# PC 42:10

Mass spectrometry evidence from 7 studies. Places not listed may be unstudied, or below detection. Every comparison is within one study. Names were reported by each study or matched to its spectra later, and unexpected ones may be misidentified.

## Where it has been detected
  blood plasma (Homo sapiens)	2 studies
  heart (Mus musculus)	2 studies
  blood (Homo sapiens)	1 study
  liver (Mus musculus)	1 study
  ovary (Mytilus edulis)	1 study
  testis (Mytilus edulis)	1 study

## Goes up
  human SU-DHL-6 diffuse large B cell lymphoma cells; beta-mercaptoethanol plus IKE vs IKE alone (24 h): 1.8x (n=3)

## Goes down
  human SU-DHL-6 diffuse large B cell lymphoma cells; 500 nM IKE vs DMSO (24 h): 1.8x (n=3)
  human SU-DHL-6 diffuse large B cell lymphoma cells; 1 µM IKE vs DMSO (24 h): 2.2x (n=3)

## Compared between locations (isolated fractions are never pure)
  Mytilus edulis; ovary vs testis: 2.6x higher (n=43)